== Metabolites detected in liver of large triploid rainbow trout (Oncorhynchus mykiss) by negative-mode LC-MS ==

Liver was taken from large (about 2–3 kg) female triploid rainbow trout farmed in a high-altitude reservoir in Qinghai, China. Fish were sampled in late February, May, August and November, spanning the coldest and warmest water of the year. Triploid trout are sterile, so they put energy into growth rather than gonad development, which makes them popular in aquaculture. Liver extracts were profiled by untargeted liquid chromatography–mass spectrometry in negative ion mode, and this page lists the compounds named across all samples together.

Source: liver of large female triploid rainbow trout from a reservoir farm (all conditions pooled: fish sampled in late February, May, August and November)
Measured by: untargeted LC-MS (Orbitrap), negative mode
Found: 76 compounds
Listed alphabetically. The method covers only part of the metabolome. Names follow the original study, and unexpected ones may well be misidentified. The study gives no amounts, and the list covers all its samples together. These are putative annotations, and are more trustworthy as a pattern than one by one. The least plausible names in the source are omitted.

2'-Deoxyinosine
2-Hydroxyglutaric acid
2-Oxobutanoic acid
2-Oxoglutaric acid
3-Hydroxy-3-methylglutaric acid
3-Hydroxybutyric acid
ADP
ADP-ribose
Adrenic acid
Ala-Leu
AMP
Anserine
Arachidic acid
Arachidonic acid
Arginine
Ascorbic acid
Aspartic acid
CDP-choline
Cholesterol sulfate
Cholic acid
Citric acid
CMP
CMP-N-acetylneuraminic acid
Cysteinesulfinic acid
Deoxycytidine
Deoxyuridine
Dihomo-gamma-linolenic acid
Docosahexaenoic acid
Docosapentaenoic acid
dUMP
EPA
FAD
FMN
Fructose 1,6-bisphosphate
Fumaric acid
GABA
gamma-Glu-Cys
gamma-Glu-Leu
Glucose 1-phosphate
Glucuronic acid
Glutaric acid
Glyceric acid
Glycerol 3-phosphate
GMP
Guanosine
Hydroxyproline
IMP
Ketoleucine
Kynurenine
Malic acid
Mannose
N-Acetylaspartic acid
N-Acetylglutamic acid
N-Acetylhistidine
N-Acetylneuraminic acid
NAD+
NADH
Orotic acid
Palmitic acid
Phosphoethanolamine
Phosphoserine
Pyridoxal
Pyridoxine
Ribose 1-phosphate
S-Adenosylhomocysteine
Sedoheptulose 7-phosphate
Serine
Succinic acid
Taurochenodeoxycholic acid
UDP-galactose
UDP-glucuronic acid
UMP
Uric acid
Uridine
Xanthine
Xanthosine

The list covers core hepatic metabolism: TCA cycle intermediates (citrate, 2-oxoglutarate, succinate, fumarate, malate), redox and vitamin-derived cofactors (NAD+, NADH, FAD, FMN), and nucleotides and nucleosides. Long-chain omega-3 fatty acids typical of fish (EPA, docosapentaenoic and docosahexaenoic acids) appear alongside arachidonic and adrenic acids. Bile acids (cholic and taurochenodeoxycholic acids) reflect the liver's role in bile synthesis.